## Polar metabolites in early Anopheles gambiae embryos from control dsRNA-injected mothers

Embryos were collected 4–6 hours after laying from blood-fed Anopheles gambiae females that had been injected with a control double-stranded RNA against GFP, which targets no mosquito gene. Water-soluble metabolites were extracted and measured by hydrophilic interaction LC-MS. At this stage the embryo relies on nutrients supplied by the mother in the egg.

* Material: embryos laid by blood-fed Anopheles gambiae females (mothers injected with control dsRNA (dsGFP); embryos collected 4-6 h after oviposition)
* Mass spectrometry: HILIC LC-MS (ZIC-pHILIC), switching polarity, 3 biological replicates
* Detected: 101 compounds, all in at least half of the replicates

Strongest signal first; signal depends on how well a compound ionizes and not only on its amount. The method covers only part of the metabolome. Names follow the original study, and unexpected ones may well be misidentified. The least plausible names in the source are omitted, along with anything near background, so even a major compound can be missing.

| rank | metabolite |
| --- | --- |
| 1 | Proline |
| 2 | Carnitine |
| 3 | Phosphocholine |
| 4 | Xanthurenic acid |
| 5 | Arginine |
| 6 | Histidine |
| 7 | Leucine or Isoleucine |
| 8 | Glutamine |
| 9 | Choline |
| 10 | Glutamic acid |
| 11 | Phenylalanine |
| 12 | Methionine sulfoxide |
| 13 | Valine |
| 14 | CAR 2:0 |
| 15 | Lysine |
| 16 | Tryptophan |
| 17 | Tyrosine |
| 18 | Asparagine |
| 19 | Threonine |
| 20 | Aspartic acid |
| 21 | Betaine |
| 22 | Adenine |
| 23 | Pyroglutamic acid |
| 24 | Glycerophosphocholine |
| 25 | Citric acid |
| 26 | Malic acid |
| 27 | Alanine |
| 28 | Pantothenic acid |
| 29 | Serine |
| 30 | Kynurenic acid |
| 31 | N6-Acetyllysine |
| 32 | Cytosine |
| 33 | Succinic acid |
| 34 | ADP |
| 35 | Orotic acid |
| 36 | Nicotinic acid |
| 37 | Ornithine |
| 38 | Guanine |
| 39 | Methionine |
| 40 | Nicotinamide |
| 41 | ATP |
| 42 | N-Acetylglucosamine 1-phosphate |
| 43 | CAR 3:0 |
| 44 | Adenosine |
| 45 | Thymine |
| 46 | Hypoxanthine |
| 47 | Glycine |
| 48 | UTP |
| 49 | CAR 6:0 |
| 50 | N-Acetylglucosamine |
| 51 | UDP-N-acetylglucosamine |
| 52 | UDP |
| 53 | 2-Oxoglutaric acid |
| 54 | UMP |
| 55 | AMP |
| 56 | dTMP |
| 57 | N6,N6,N6-Trimethyllysine |
| 58 | Inosine |
| 59 | GDP |
| 60 | Aconitic acid |
| 61 | CTP |
| 62 | Biopterin |
| 63 | Deoxyguanosine |
| 64 | Glutathione |
| 65 | Glutathione disulfide |
| 66 | Acetylcholine |
| 67 | Thymidine |
| 68 | Hexose phosphate |
| 69 | Uracil |
| 70 | Glu-Glu |
| 71 | UDP-glucose |
| 72 | Uric acid |
| 73 | Cytidine |
| 74 | 3-Phosphoglyceric acid |
| 75 | Uridine |
| 76 | GTP |
| 77 | Fructose bisphosphate |
| 78 | NAD+ |
| 79 | Disaccharide |
| 80 | Leu-Pro |
| 81 | Glucose |
| 82 | Guanosine |
| 83 | CDP-choline |
| 84 | N-Acetylhistamine |
| 85 | Phosphoenolpyruvic acid |
| 86 | Sedoheptulose 7-phosphate |
| 87 | CMP |
| 88 | dTTP |
| 89 | dATP |
| 90 | Pentose |
| 91 | Taurine |
| 92 | IMP |
| 93 | N-Acetyltyramine |
| 94 | 3-Ureidopropionic acid |
| 95 | GMP |
| 96 | Xanthine |
| 97 | UDP-glucuronic acid |
| 98 | NADP+ |
| 99 | 2-Aminoadipic acid |
| 100 | Glucosamine 6-phosphate |
| 101 | Inositol |

Free amino acids, led by proline, dominate the list, with carnitine, phosphocholine and choline also near the top. Xanthurenic acid, a kynurenine-pathway product of tryptophan that mosquitoes make in quantity, ranks among the strongest signals.